**Indole-3-pyruvic acid**

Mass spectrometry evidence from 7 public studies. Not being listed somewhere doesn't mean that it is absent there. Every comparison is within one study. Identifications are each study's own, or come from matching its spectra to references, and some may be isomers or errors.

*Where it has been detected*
blood serum (Homo sapiens)	1 study
urine (Homo sapiens)	1 study
blood plasma (Homo sapiens)	1 study
colon (Mus musculus)	1 study
liver (Mus musculus)	1 study
small intestinal content (Mus musculus)	1 study
feces (Mus musculus)	1 study
cecal microbiota culture (microbial community with Mus musculus)	1 study

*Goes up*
bacterial colonization vs germ-free, at 9 weeks, in feces of gnotobiotic C57BL/6J mice: 2.9× (n=4)
bacteria plus yeast colonization vs germ-free, at 9 weeks, in feces of gnotobiotic C57BL/6J mice: 3.4× (n=4)